Metabolites in mid-maturity seeds of soybean cultivar Suinong14

Seeds of the soybean cultivar Suinong14 were collected at mid maturity, 85 days after planting, and analysed by untargeted reverse-phase LC-MS in positive ion mode. This cultivar is the recurrent parent of a chromosome segment substitution population derived from a cross with wild soybean, used to investigate seed protein and oil content.

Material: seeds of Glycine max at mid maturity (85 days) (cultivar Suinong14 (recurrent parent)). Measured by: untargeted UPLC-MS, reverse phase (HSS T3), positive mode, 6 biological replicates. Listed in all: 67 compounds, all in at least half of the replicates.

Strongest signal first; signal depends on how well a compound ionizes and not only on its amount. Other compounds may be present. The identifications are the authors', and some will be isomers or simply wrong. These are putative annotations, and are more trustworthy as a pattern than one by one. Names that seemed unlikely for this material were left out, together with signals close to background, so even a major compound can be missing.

* Soyasaponin I
* Soyasaponin III
* Abscisic acid
* 6''-O-Malonylglycitin
* Asparagine
* Valine
* Proline
* Alanine
* LPC 18:1
* LPE 16:0
* Jasmonic acid
* Pantothenic acid
* Guanine
* Lysine
* 9-HODE
* Lys-Leu
* 7-Methylguanine
* His-Leu
* 2-Aminoadipic acid
* N2-Acetylornithine
* Thr-Leu
* Spermidine
* Aspartic acid
* Glu-Met
* Astragalin
* Leu-Pro
* Threonine
* Ser-Leu
* Gln-Ile
* Riboflavin
* Glutamic acid
* 1-Methyladenosine
* Soyasaponin Bg
* Ile-Gln
* Daidzein
* Pyridoxal
* N-Acetylglutamic acid
* Gly-Leu
* Glu-Leu
* Leu-Ser
* Lys-Phe
* Ser-Lys
* Ile-Thr
* Pro-Ile
* Glu-His
* Thr-Phe
* Ornithine
* Thymidine
* His-Val
* Ala-Val
* Lys-Glu
* Phosphate
* Aconitic acid
* Gln-Leu
* S-Adenosylhomocysteine
* Ala-Ala
* 5'-Methylthioadenosine
* Ala-Leu
* Nicotinamide
* CMP
* Vanillic acid
* Gly-Thr
* Lys-Asp
* GMP
* Ala-Tyr
* Gln-Lys
* Arg-Ser

Soyasaponins I and III lead the list, with abscisic acid still prominent during seed filling. The isoflavone conjugate 6''-O-malonylglycitin is also among the strongest signals, with weaker signals from daidzein and astragalin. Free amino acids such as asparagine, valine and proline are also prominent, and many dipeptides are detected.